Title: Deoxynivalenol-treated versus water-treated wheat spikelets at 48 h, near-isogenic line C3

The head blight fungus Fusarium graminearum secretes deoxynivalenol (DON), a protein synthesis inhibitor that serves as a virulence factor in wheat. In this experiment, 1 mg of purified DON or water was pipetted onto the florets of ten central spikelets. The treated ear portion was harvested two days later and profiled by GC-MS after silylation. Line C3 is a near-isogenic line from a set that differs at the Fhb1 and Qfhs.ifa-5A resistance loci.

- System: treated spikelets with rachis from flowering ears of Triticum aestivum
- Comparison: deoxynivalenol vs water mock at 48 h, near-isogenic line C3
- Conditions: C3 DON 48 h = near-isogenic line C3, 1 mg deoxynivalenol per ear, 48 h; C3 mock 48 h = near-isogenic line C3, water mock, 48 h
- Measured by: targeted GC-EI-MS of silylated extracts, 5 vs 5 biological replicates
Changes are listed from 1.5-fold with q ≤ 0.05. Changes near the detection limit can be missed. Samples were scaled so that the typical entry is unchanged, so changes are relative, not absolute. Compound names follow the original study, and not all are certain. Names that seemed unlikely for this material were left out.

Of 48 compounds tested, 13 were higher and none lower in “C3 DON 48 h” than in “C3 mock 48 h”.

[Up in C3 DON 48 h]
- Isoleucine; 4.7-fold, 5/5 agree
- Lysine; 4.2-fold, 5/5 agree
- Phenylalanine; 2.7-fold, 5/5 agree
- Tyrosine; 2.4-fold, 5/5 agree
- Valine; 2.2-fold, 5/5 agree
- Ornithine; 2.2-fold, 5/5 agree
- Proline; 2-fold, 5/5 agree
- Methionine; 1.8-fold, 5/5 agree
- Quinic acid; 1.8-fold, 5/5 agree
- Putrescine; 1.8-fold, 5/5 agree
- Threonine; 1.7-fold, 5/5 agree
- Urea; 1.7-fold, 5/5 agree
- Cysteine; 1.5-fold, 5/5 agree

Isoleucine and lysine rise more than fourfold, and phenylalanine and tyrosine more than twofold. Ornithine, putrescine and urea also increase, which points to broad changes in nitrogen metabolism.